# Caproic acid

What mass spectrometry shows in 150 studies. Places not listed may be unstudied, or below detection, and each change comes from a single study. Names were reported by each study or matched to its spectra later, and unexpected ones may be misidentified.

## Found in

feces (Homo sapiens) — 18 studies
blood plasma (Homo sapiens) — 17 studies
feces (Mus musculus) — 17 studies
blood serum (Mus musculus) — 14 studies
blood serum (Homo sapiens) — 13 studies
liver (Mus musculus) — 8 studies
colon contents (Mus musculus) — 4 studies
blood plasma (Mus musculus) — 4 studies
blood serum (Gallus gallus) — 2 studies
cecal contents (Gallus gallus) — 2 studies
breast milk (Homo sapiens) — 2 studies
skeletal muscle (Mus musculus) — 2 studies
liver (Rattus norvegicus) — 2 studies
cecal content (Rattus norvegicus) — 2 studies
feces (Rattus norvegicus) — 2 studies
sperm (Bos javanicus) — 1 study
jejunal contents (Bos taurus) — 1 study
rumen fluid (Bos taurus) — 1 study
milk (Bos taurus) — 1 study
cultured cells (Candida glabrata) — 1 study
hindgut (Cyprinus carpio) — 1 study
hindgut (Cyprinus carpio with Aeromonas hydrophila) — 1 study
blood plasma (Equus caballus) — 1 study
cultured cells (Escherichia coli) — 1 study
feces (Felis catus) — 1 study
blood plasma (Gallus gallus) — 1 study
blood plasma (Gallus gallus with Mycoplasma synoviae) — 1 study
intestinal contents (Gallus gallus) — 1 study
seminal plasma (Gallus gallus) — 1 study
HCCLM3 cells (Homo sapiens) — 1 study
nasal lavage fluid (Homo sapiens) — 1 study
colostrum (Homo sapiens) — 1 study
synovial fluid (Homo sapiens) — 1 study
nasopharynx (Homo sapiens) — 1 study
Ramos cells (Homo sapiens) — 1 study
saliva (Homo sapiens) — 1 study
patient-derived xenograft tumor (Homo sapiens with Mus musculus) — 1 study
breast tumor (Homo sapiens) — 1 study
meconium (Homo sapiens) — 1 study
oropharynx (Homo sapiens) — 1 study
glioblastoma xenograft (Homo sapiens with Mus musculus) — 1 study
pancreas (Homo sapiens) — 1 study
beer residue (Hordeum vulgare with Triticum dicoccon) — 1 study
ISE6 cells (Ixodes scapularis) — 1 study
ISE6 cells (Ixodes scapularis with Borrelia burgdorferi) — 1 study
ISE6 cells (Ixodes scapularis with Rickettsia buchneri) — 1 study
feces (Manis javanica with Manis pentadactyla) — 1 study
seed (Medicago truncatula) — 1 study
sperm (Mus musculus) — 1 study
hepatocellular carcinoma (Mus musculus) — 1 study
feces (Mus musculus with Rhizopus microsporus) — 1 study
feces (Mus musculus with Limosilactobacillus fermentum) — 1 study
gastrocnemius muscle (Mus musculus) — 1 study
intestinal contents (Mus musculus) — 1 study
kidney (Mus musculus) — 1 study
brown adipocytes (Mus musculus) — 1 study
stomach (Mus musculus) — 1 study
prostate (Mus musculus) — 1 study
placenta (Mus musculus) — 1 study
fetal serum (Mus musculus) — 1 study
cerebral cortex (Mus musculus) — 1 study
cecal content (Mus musculus) — 1 study
striatum (Mus musculus) — 1 study
heart (Mus musculus) — 1 study
grain (Oryza sativa) — 1 study
cheese (Ovis aries with Penicillium roqueforti) — 1 study
hepatopancreas (Penaeus vannamei) — 1 study
colon (Rattus norvegicus) — 1 study
blood serum (Rattus norvegicus) — 1 study
intestinal contents (Rattus norvegicus) — 1 study
cultured cells (Saccharomyces cerevisiae) — 1 study
intestine (Seriola dumerili) — 1 study
cultured cells (Staphylococcus aureus) — 1 study
blood serum (Sus scrofa) — 1 study
heart (Sus scrofa) — 1 study
wine (Vitis vinifera with Saccharomyces cerevisiae with Torulaspora delbrueckii with Lachancea thermotolerans with Pichia kluyveri with Metschnikowia pulcherrima with Starmerella bacillaris with Kazachstania aerobia) — 1 study
wine (Vitis vinifera with Saccharomyces cerevisiae) — 1 study
leaf (Vitis vinifera) — 1 study
berry (Vitis vinifera) — 1 study
forest soil (microbial community) — 1 study
rhizosphere soil (microbial community with Solanum lycopersicum) — 1 study
rhizosphere soil (microbial community with Solanum lycopersicum with Ralstonia solanacearum) — 1 study
supragingival dental plaque (microbial community with Homo sapiens) — 1 study
stinky tofu brine (microbial community with Glycine max) — 1 study

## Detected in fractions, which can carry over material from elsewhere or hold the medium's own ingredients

duodenum, mucus (Camelus bactrianus) — 1 study
jejunum, mucus (Camelus bactrianus) — 1 study
ileum, mucus (Camelus bactrianus) — 1 study
culture medium (Lachnospiraceae bacterium) — 1 study
cultured cells, culture medium (Rhizopus microsporus) — 1 study

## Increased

ketogenic diet vs control purified diet, in feces of mice: 1.8× (n=5)
sodium butyrate vs saline for 2 weeks, both after hypoxic-ischemic brain damage, in colonic and rectal feces of neonatal Wistar rats: 11× (n=6)
black rice varieties vs red rice varieties, in mature unmilled grains of Asian rice (Oryza sativa) varieties: 2.3× (n=24)
Clostridium butyricum spores vs none, both after renal ischemia-reperfusion, in intestinal contents of mice: 2.6× (n=7)
esca scorched leaves vs healthy vines, in leaves of field-grown Vitis vinifera 'Malvasia Fina' vines: 1.5× (n=6)
15 days vs 0 days of fermentation, in Changsha stinky tofu fermentation brine: 200× (n=6)
30 days vs 0 days of fermentation, in Changsha stinky tofu fermentation brine: 70× (n=6)
45 days vs 0 days of fermentation, in Changsha stinky tofu fermentation brine: 35× (n=6)
60 days vs 0 days of fermentation, in Changsha stinky tofu fermentation brine: 11× (n=6)

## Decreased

clear cell renal cell carcinoma vs healthy volunteers, in human blood serum: 3.1× (n=10)
oral Bletilla striata polysaccharide vs untreated, in blood serum of mice bearing orthotopic breast tumours: 8× (n=3)
cefoperazone in drinking water vs clean water, in feces of mice: 27000× (n=5)
podophyllotoxin (20 mg/kg/day) vs control, in colonic feces of Sprague-Dawley rats: 13× (n=7)
hypoxic-ischemic brain damage vs sham surgery, both given saline, in colonic and rectal feces of neonatal Wistar rats: 39× (n=6)
infants vs their mothers, in human feces: 4.7× (n=57)
inflammatory bowel disease vs healthy controls, in human feces: 2.8× (n=43)
renal ischemia-reperfusion vs sham, in intestinal contents of mice: 6× (n=7)
renal ischemia-reperfusion vs sham, in kidneys of mice: 2.6× (n=7)
yogurt (fermented) vs non-fermented milk, in lyophilized dairy products made from cow's milk: quantified only in milk (n=5)